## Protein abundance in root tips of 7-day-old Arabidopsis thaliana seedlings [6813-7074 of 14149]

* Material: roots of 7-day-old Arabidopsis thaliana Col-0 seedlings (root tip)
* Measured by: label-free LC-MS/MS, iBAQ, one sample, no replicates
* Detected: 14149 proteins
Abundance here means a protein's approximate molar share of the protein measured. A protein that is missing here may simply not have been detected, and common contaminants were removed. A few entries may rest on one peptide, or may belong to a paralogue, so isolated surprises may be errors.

rank	gene name	protein id	name	abundance (ppm)
6813	JMJ25	Q9SSE9	Lysine-specific demethylase JMJ25	7.3
6814	RBOHG	Q9SW17	Putative respiratory burst oxidase homolog protein G	7.3
6815	At5g12260	AT5G12260	Uncharacterized protein	7.3
6816	UBC22	Q9FF66	Ubiquitin-conjugating enzyme E2 22	7.3
6817	MTA	O82486	N(6)-adenosine-methyltransferase MT-A70-like	7.3
6818	SRG1	Q39224	Protein SRG1	7.3
6819	UBP7	Q84WC6	Ubiquitin carboxyl-terminal hydrolase 7	7.3
6820	CYP705A1	Q0WQ07	Cytochrome P450 705A1	7.3
6821	At5g23590	AT5G23590	(thale cress) hypothetical protein	7.3
6822	At1g02335	Q9FZ27	Germin-like protein subfamily 2 member 2	7.3
6823	At2g30840	AT2G30840	Fe2OG dioxygenase domain-containing protein	7.3
6824	DSP1	Q9ZVN4	Inositol diphosphatase DSP1	7.3
6825	KIWI	O65154	RNA polymerase II transcriptional coactivator KIWI	7.3
6826	At1g52420	AT1G52420	(thale cress) hypothetical protein	7.3
6827	At2g42770	AT2G42770	Expressed protein	7.3
6828	FH7	Q9XIE0	Formin-like protein 7	7.3
6829	At1g74780	AT1G74780	Uncharacterized protein At1g74780	7.3
6830	REM1.4	Q9FFA5	Remorin 1.4	7.3
6831	DCP5-L	Q9FH77	Decapping 5-like protein	7.3
6832	UGT79B5	Q9LPS8	UDP-glycosyltransferase 79B5	7.2
6833	At3g25840	AT3G25840	Protein kinase like protein	7.2
6834	At2g45260	AT2G45260	Myosin-4 protein (DUF641)	7.2
6835	TCP22	Q9C7G4	Transcription factor TCP22	7.2
6836	RBOHD	Q9FIJ0	Respiratory burst oxidase homolog protein D	7.2
6837	TFB1-1	Q3ECP0	General transcription and DNA repair factor IIH subunit TFB1-1	7.2
6838	UGT79B9	Q9FN28	UDP-glycosyltransferase 79B9	7.2
6839	At4g25835	Q8RY66	AAA-ATPase At4g25835	7.2
6840	SUGTL4	Q9SCW7	Sugar transporter ERD6-like 1	7.2
6841	LCBK1	Q9LRB0	Sphingoid long-chain bases kinase 1	7.2
6842	AUG7	Q0WTP1	AUGMIN subunit 7	7.2
6843	RABA5E	P19892	Ras-related protein RABA5e	7.2
6844	MLN51	Q93ZJ9	Protein MLN51 homolog	7.2
6845	PIN3	Q9S7Z8	Auxin efflux carrier component 3	7.2
6846	At1g05730	AT1G05730	FAM136A-like protein (DUF842)	7.2
6847	At4g00670	AT4G00670	At4g00670	7.2
6848	PIRL1	Q9FFJ3	Plant intracellular Ras-group-related LRR protein 1	7.2
6849	SRL1	Q8RWB1	Pre-mRNA splicing factor SR-like 1	7.2
6850	SYP42	Q9SWH4	Syntaxin-42	7.2
6851	At5g50760	AT5G50760	SAUR-like auxin-responsive protein family	7.2
6852	At4g28990	AT4G28990	(thale cress) hypothetical protein	7.2
6853	ICME	Q94AS5	Isoprenylcysteine alpha-carbonyl methylesterase ICME	7.2
6854	EXO84C	Q9SY60	Exocyst complex component EXO84C	7.2
6855	At1g03530	AT1G03530	H/ACA ribonucleoprotein complex non-core subunit NAF1	7.2
6856	At4g35750	AT4G35750	AT4G35750 protein	7.2
6857	At2g25520	Q9SKJ7	Probable sugar phosphate/phosphate translocator At2g25520	7.2
6858	At2g01640	AT2G01640	Expressed protein	7.2
6859	HIPP07	Q9C5D3	Heavy metal-associated isoprenylated plant protein 7	7.2
6860	PLT5	Q8VZ80	Polyol transporter 5	7.1
6861	MAPDA	Q8LPL7	N6-mAMP deaminase	7.1
6862	AT5G10200	AT5G10200		7.1
6863	At4g21520	AT4G21520	Uncharacterized protein	7.1
6864	At1g58060	F4I9Q5	DExH-box ATP-dependent RNA helicase DExH7, chloroplastic	7.1
6865	ATOBGM	F4HSD4	Probable GTP-binding protein OBGM, mitochondrial	7.1
6866	At5g04440	AT5G04440	(thale cress) hypothetical protein	7.1
6867	At2g32000	F4ISQ7	DNA topoisomerase 3-beta	7.1
6868	At5g19900	AT5G19900	PRLI-interacting factor A	7.1
6869	At2g40280	Q9SIZ3	Probable methyltransferase PMT23	7.1
6870	At1g05650	AT1G05650	F3F20.10 protein	7.1
6871	KINUB	Q9LPC6	Kinesin-like protein KIN-UB	7.1
6872	At5g52220	AT5G52220	Chromosome transmission fidelity-like protein	7.1
6873	XTH12	Q9FKL9	Probable xyloglucan endotransglucosylase/hydrolase protein 12	7.1
6874	ACO4	Q06588	1-aminocyclopropane-1-carboxylate oxidase 4	7.1
6875	At3g05190	Q8W0Z7	Branched-chain-amino-acid aminotransferase-like protein 1	7.1
6876	At1g04985	AT1G04985	(thale cress) hypothetical protein	7.1
6877	At5g58784	Q570Q8	Dehydrodolichyl diphosphate synthase 5	7.1
6878	At5g06770	Q9FG30	Zinc finger CCCH domain-containing protein 52	7.1
6879	At4g20820	Q9SVG5	Berberine bridge enzyme-like 18	7.1
6880	At3g59800	AT3G59800	Uncharacterized protein At3g59800	7.1
6881	SWI3C	Q9XI07	SWI/SNF complex subunit SWI3C	7.1
6882	At3g17430	Q9LRP2	Probable sugar phosphate/phosphate translocator At3g17430	7.1
6883	At4g01590	AT4G01590	DNA-directed RNA polymerase III subunit	7.1
6884	MPK15	Q9C9U4	Mitogen-activated protein kinase 15	7
6885	At4g14930	AT4G14930	(thale cress) hypothetical protein	7
6886	MSL6	Q9SYM1	Mechanosensitive ion channel protein 6	7
6887	CBSDUFCH1	Q9LK65	Putative DUF21 domain-containing protein At3g13070, chloroplastic	7
6888	ENGASE2	Q9SRL4	Cytosolic endo-beta-N-acetylglucosaminidase 2	7
6889	MED26C	F4KFC7	Probable mediator of RNA polymerase II transcription subunit 26c	7
6890	SPEAR3	Q6IDB0	Protein SPEAR3	7
6891	At5g48380	Q9ASS4	Probably inactive leucine-rich repeat receptor-like protein kinase At5g48380	7
6892	At4g35560	AT4G35560	Uncharacterized protein At4g35560	7
6893	HAM1	Q9FLF7	Histone acetyltransferase of the MYST family 1	7
6894	At1g51580	AT1G51580	(thale cress) hypothetical protein	7
6895	DRMH2	Q9FKV8	Dormancy-associated protein homolog 2	7
6896	At5g49945	Q94CC0	Uncharacterized protein At5g49945	7
6897	At5g07590	AT5G07590	WD repeat-containing protein WRAP73	7
6898	FLP2	Q9LXB5	Flowering-promoting factor 1-like protein 2	7
6899	At5g06590	AT5G06590	Uncharacterized protein	7
6900	At4g00750	Q9ZPH9	Probable methyltransferase PMT15	7
6901	At1g05910	F4IAE9	ATPase family AAA domain-containing protein At1g05910	7
6902	S-ACP-DES3	Q9LF05	Stearoyl-[acyl-carrier-protein] 9-desaturase 3, chloroplastic	7
6903	At3g10760	AT3G10760	(thale cress) hypothetical protein	7
6904	At2g03667	AT2G03667	Asparagine synthase family protein	7
6905	At3g27950	Q9LII9	GDSL esterase/lipase At3g27950	7
6906	SQE4	O65403	Squalene epoxidase 4	7
6907	ARR9	O80366	Two-component response regulator ARR9	7
6908	At1g31130	AT1G31130	Polyadenylate-binding protein 1-B-binding protein	7
6909	At5g12980	AT5G12980	Uncharacterized protein At5g12980	7
6910	At3g12180	Q9C7D7	Protein cornichon homolog 1	7
6911	PME53	Q8VYZ3	Probable pectinesterase 53	7
6912	At5g66150	Q9FKW9	Probable alpha-mannosidase At5g66150	7
6913	RLK7	F4I2N7	Receptor-like protein kinase 7	7
6914	DPBF3	Q9LES3	ABSCISIC ACID-INSENSITIVE 5-like protein 2	7
6915	CDKD-2	Q9C9M7	Cyclin-dependent kinase D-2	7
6916	At2g16900	AT2G16900	Expressed protein	6.9
6917	At3g56030	Q9LY43	Pentatricopeptide repeat-containing protein At3g56030, mitochondrial	6.9
6918	At4g16070	AT4G16070	Sn1-specific diacylglycerol lipase alpha	6.9
6919	OCT1	F4KDA5	Mitochondrial intermediate peptidase, mitochondrial	6.9
6920	At1g27350	AT1G27350	At1g27330	6.9
6921	PEX1	Q9FNP1	Peroxisomal ATPase PEX1	6.9
6922	PAP8	Q941D3	Probable plastid-lipid-associated protein 8, chloroplastic	6.9
6923	BTAF1	B5BT18	TATA-binding protein-associated factor BTAF1	6.9
6924	At5g64830	AT5G64830	Programmed cell death protein 2 C-terminal domain-containing protein	6.9
6925	B'BETA	O04376	Serine/threonine protein phosphatase 2A 57 kDa regulatory subunit B' beta isoform	6.9
6926	RPS25D	Q8GYL5	Small ribosomal subunit protein eS25x	6.9
6927	IQM4	O64851	IQ domain-containing protein IQM4	6.9
6928	SR	Q2PGG3	Serine racemase	6.9
6929	KNAT5	P48002	Homeobox protein knotted-1-like 5	6.9
6930	At5g13970	AT5G13970	U5 small nuclear ribonucleoprotein TSSC4	6.9
6931	TPS6	Q94AH8	Alpha,alpha-trehalose-phosphate synthase [UDP-forming] 6	6.9
6932	AT3G08670	AT3G08670		6.9
6933	VTE1	Q94FY7	Tocopherol cyclase, chloroplastic	6.9
6934	CXE1	Q9LMA7	Probable carboxylesterase 1	6.9
6935	At3g05050	AT3G05050	(thale cress) hypothetical protein	6.9
6936	ARI8	Q8W468	Probable E3 ubiquitin-protein ligase ARI8	6.9
6937	ARR4	O82798	Two-component response regulator ARR4	6.9
6938	GAF1	F4JXF1	Protein GAMETOPHYTE DEFECTIVE 1	6.9
6939	BRIZ2	O80996	BRAP2 RING ZnF UBP domain-containing protein 2	6.9
6940	At2g25240	Q9SIR9	Serpin-Z10	6.9
6941	APR1	P92979	5'-adenylylsulfate reductase 1, chloroplastic	6.9
6942	PDK	Q9SBJ1	[Pyruvate dehydrogenase (acetyl-transferring)] kinase, mitochondrial	6.9
6943	SCC3	O82265	Sister-chromatid cohesion protein 3	6.9
6944	At1g21390	AT1G21390	(thale cress) hypothetical protein	6.9
6945	At2g32030	AT2G32030	Acyl-CoA N-acyltransferases (NAT) superfamily protein	6.9
6946	At4g37310	AT4G37310	Cytochrome P450 like protein	6.9
6947	ACD32.1	AT1G06460		6.9
6948	HRD1A	Q9LW77	ERAD-associated E3 ubiquitin-protein ligase HRD1A	6.9
6949	At5g66090	AT5G66090	Cell wall integrity/stress response component	6.9
6950	At3g46920	AT3G46920	Kinase superfamily with octicosapeptide/Phox/Bem1p domain-containing protein	6.9
6951	WAT1	Q94AP3	Protein WALLS ARE THIN 1	6.9
6952	LPR2	Q949X9	Multicopper oxidase LPR2	6.9
6953	At4g19720	AT4G19720	Glycosyl hydrolase family protein with chitinase insertion domain-containing protein	6.9
6954	CLPR2	Q9XJ36	ATP-dependent Clp protease proteolytic subunit-related protein 2, chloroplastic	6.9
6955	MED23	F4I4P3	Mediator of RNA polymerase II transcription subunit 23	6.8
6956	PEX19-1	Q9SRQ3	Peroxisome biogenesis protein 19-1	6.8
6957	FBL4	Q9C5D2	F-box/LRR-repeat protein 4	6.8
6958	KIN5C	P82266	Kinesin-like protein KIN-5C	6.8
6959	HTH	Q9S746	Protein HOTHEAD	6.8
6960	At1g23120	AT1G23120	Polyketide cyclase/dehydrase and lipid transport superfamily protein	6.8
6961	CUL2	Q9SRZ0	Cullin-2	6.8
6962	At5g08200	AT5G08200	At5g08200	6.8
6963	At1g05785	AT1G05785	Got1/Sft2-like vescicle transport protein family	6.8
6964	CHER1	Q94AN2	Choline transporter protein 1	6.8
6965	PSI1	Q9XID5	Protein PSK SIMULATOR 1	6.8
6966	ARPC2A	Q8LGI3	Actin-related protein 2/3 complex subunit 2A	6.8
6967	VPS3	F4I312	Vacuolar sorting protein 3	6.8
6968	SWI3D	Q8VY05	SWI/SNF complex subunit SWI3D	6.8
6969	At2g15220	AT2G15220	Plant basic secretory protein (BSP) family protein	6.8
6970	EXO70B1	Q9FGH9	Exocyst complex component EXO70B1	6.8
6971	AHL26	Q9SZ70	AT-hook motif nuclear-localized protein 26	6.8
6972	NRPB6A	Q9FJ98	DNA-directed RNA polymerases II, IV and V subunit 6A	6.8
6973	At1g56000	AT1G56000	FAD/NAD(P)-binding oxidoreductase family protein	6.8
6974	BZIP68	Q84LG2	bZIP transcription factor 68	6.8
6975	At2g34460	Q8H124	Uncharacterized protein At2g34460, chloroplastic	6.8
6976	At2g45520	AT2G45520	Coiled-coil protein	6.8
6977	At3g52120	Q94C11	SURP and G-patch domain-containing protein 1-like protein	6.8
6978	At2g18910	AT2G18910	Hydroxyproline-rich glycoprotein family protein	6.8
6979	At3g19870	AT3G19870	AP-5 complex subunit beta-like protein	6.8
6980	At2g47850	Q84W91	Zinc finger CCCH domain-containing protein 32	6.8
6981	PRT6	F4KCC2	E3 ubiquitin-protein ligase PRT6	6.8
6982	UGT91A1	Q940V3	UDP-glycosyltransferase 91A1	6.8
6983	SDN1	A3KPE8	Small RNA degrading nuclease 1	6.8
6984	SAC3A	F4IUY8	SAC3 family protein A	6.8
6985	PMEI11	Q9STY5	Pectinesterase inhibitor 11	6.8
6986	XTH23	Q38910	Probable xyloglucan endotransglucosylase/hydrolase protein 23	6.8
6987	At1g02890	AT1G02890	AAA+ ATPase domain-containing protein	6.8
6988	NUP35	O04326	Nuclear pore complex protein NUP35	6.8
6989	ASK10	Q39019	Shaggy-related protein kinase kappa	6.8
6990	HMT-1	Q9SDL7	Homocysteine S-methyltransferase 1	6.8
6991	At2g18850	AT2G18850	Uncharacterized protein At2g18850	6.7
6992	ASIL2	Q9LJG8	Trihelix transcription factor ASIL2	6.7
6993	EMB2247	F4KE63	Valine--tRNA ligase, chloroplastic/mitochondrial 2	6.7
6994	CRK25	Q9M0X5	Cysteine-rich receptor-like protein kinase 25	6.7
6995	At2g40090	O04212	Putative ABC1 protein At2g40090	6.7
6996	At1g10810	Q9C5B9	Probable aldo-keto reductase 1	6.7
6997	OFUT29	Q8LPF8	O-fucosyltransferase 29	6.7
6998	AMC6	O64519	Metacaspase-6	6.7
6999	OFUT39	Q0WUZ5	O-fucosyltransferase 39	6.7
7000	At2g05250	AT2G05250	Uncharacterized protein At2g05250	6.7
7001	SPX4	Q94A21	SPX domain-containing protein 4	6.7
7002	PDLP8	Q6NKQ9	Plasmodesmata-located protein 8	6.7
7003	At1g52910	AT1G52910	At1g52910	6.7
7004	AT3G17750	AT3G17750		6.7
7005	At1g57540	AT1G57540	(thale cress) hypothetical protein	6.7
7006	AT4G40000	AT4G40000		6.7
7007	At1g45150	AT1G45150	Alpha-1,6-mannosyl-glycoprotein 2-beta-N-acetylglucosaminyltransferase	6.7
7008	At1g19990	AT1G19990	Nucleolin	6.7
7009	At2g38680	AT2G38680	5'-nucleotidase	6.7
7010	MPK7	Q39027	Mitogen-activated protein kinase 7	6.7
7011	PHYL2.2	Q9LVV3	Phytolongin Phyl2.2	6.7
7012	BIO3-BIO1	B0F481	Bifunctional dethiobiotin synthetase/7,8-diamino-pelargonic acid aminotransferase, mitochondrial	6.7
7013	At5g16060	AT5G16060	COX assembly mitochondrial protein	6.7
7014	GINS2	Q9C7A8	DNA replication complex GINS protein PSF2	6.7
7015	At1g75560	AT1G75560	CCHC-type domain-containing protein	6.7
7016	ELP6	Q8L9Y2	Elongator complex protein 6	6.7
7017	At5g65290	AT5G65290	LMBR1-like membrane protein	6.7
7018	GLO3	Q24JJ8	Peroxisomal (S)-2-hydroxyacid oxidase GLO3	6.7
7019	RLP44	Q9M2Y3	Receptor-like protein 44	6.7
7020	FUT5	Q9SJP4	Probable fucosyltransferase 5	6.7
7021	At4g18372	AT4G18372	Small nuclear ribonucleoprotein family protein	6.7
7022	FIS1B	Q94CK3	Mitochondrial fission 1 protein B	6.7
7023	SFP1	Q94CI7	Sugar transporter ERD6-like 17	6.7
7024	At1g15230	AT1G15230	Uncharacterized protein	6.6
7025	LAC8	Q9LFD2	Laccase-8	6.6
7026	SIN2	Q8L607	Short integuments 2, mitochondrial	6.6
7027	At1g01170	AT1G01170	(thale cress) hypothetical protein	6.6
7028	At2g48080	AT2G48080	(thale cress) hypothetical protein	6.6
7029	ARID6	C0SUW7	AT-rich interactive domain-containing protein 6	6.6
7030	SWI3B	Q84JG2	SWI/SNF complex subunit SWI3B	6.6
7031	At5g58950	AT5G58950	At5g58950	6.6
7032	At3g59390	AT3G59390	SREBP regulating gene protein	6.6
7033	HVA22I	Q8LE10	HVA22-like protein i	6.6
7034	NDC1	Q8GXR9	Alternative NAD(P)H-ubiquinone oxidoreductase C1, chloroplastic/mitochondrial	6.6
7035	At1g23460	AT1G23460	endo-polygalacturonase	6.6
7036	PRP40B	F4JCC1	Pre-mRNA-processing protein 40B	6.6
7037	CRK4	Q9FIM9	CDPK-related kinase 4	6.6
7038	RABA2B	Q9LNW1	Ras-related protein RABA2b	6.6
7039	PRE3	Q9CA64	Transcription factor PRE3	6.6
7040	FTSHI2	A8MPR5	Probable inactive ATP-dependent zinc metalloprotease FTSHI 2, chloroplastic	6.6
7041	UBC34	Q9SHI7	Ubiquitin-conjugating enzyme E2 34	6.6
7042	MTACP1	P53665	Acyl carrier protein 1, mitochondrial	6.6
7043	At1g61900	Q8GUI4	Uncharacterized GPI-anchored protein At1g61900	6.6
7044	At3g01410	AT3G01410	Polynucleotidyl transferase, ribonuclease H-like superfamily protein	6.6
7045	At5g64730	AT5G64730	WD repeat domain-containing protein 83	6.6
7046	At2g25100	Q9SEZ6	Ribonuclease H2 subunit A	6.6
7047	At2g32910	AT2G32910	Uncharacterized protein At2g32910	6.6
7048	At3g09470	Q94AA1	UNC93-like protein 3	6.6
7049	At5g13070	AT5G13070	(thale cress) hypothetical protein	6.6
7050	ORP3A	Q9LZM1	Oxysterol-binding protein-related protein 3A	6.6
7051	At2g44730	AT2G44730	Alcohol dehydrogenase transcription factor Myb/SANT-like family protein	6.6
7052	At4g33480	AT4G33480	At4g33480	6.6
7053	TBL14	Q0WPS0	Protein trichome birefringence-like 14	6.6
7054	At4g27750	AT4G27750	ISI1	6.6
7055	IAA16	O24407	Auxin-responsive protein IAA16	6.6
7056	CML26	Q9C9U8	Probable calcium-binding protein CML26	6.6
7057	RH1	Q7FGZ2	DEAD-box ATP-dependent RNA helicase 1	6.6
7058	GWD3	Q6ZY51	Phosphoglucan, water dikinase, chloroplastic	6.5
7059	AT3G11950	AT3G11950		6.5
7060	At4g29670	Q8LCT3	Thioredoxin-like 2-2, chloroplastic	6.5
7061	GLE1	Q0WPZ7	mRNA export factor GLE1	6.5
7062	FLA17	Q66GR0	Fasciclin-like arabinogalactan protein 17	6.5
7063	ERF112	P93007	Ethylene-responsive transcription factor ERF112	6.5
7064	At4g02220	AT4G02220	MYND-type domain-containing protein	6.5
7065	At4g33140	AT4G33140	AT4g33140/F4I10_70	6.5
7066	At5g66810	AT5G66810	CTLH domain-containing protein	6.5
7067	At1g19480	AT1G19480	HhH-GPD domain-containing protein	6.5
7068	At5g19151	AT5G19151	Uncharacterized protein	6.5
7069	ISPE	O81014	4-diphosphocytidyl-2-C-methyl-D-erythritol kinase, chloroplastic	6.5
7070	OCT6	Q9SA36	Organic cation/carnitine transporter 6	6.5
7071	At5g52420	AT5G52420	DUF7733 domain-containing protein	6.5
7072	At1g69210	AT1G69210	(thale cress) hypothetical protein	6.5
7073	At1g73920	AT1G73920	Partial AB-hydrolase lipase domain-containing protein	6.5
7074	At5g17160	AT5G17160	Aspartic/glutamic acid-rich protein	6.5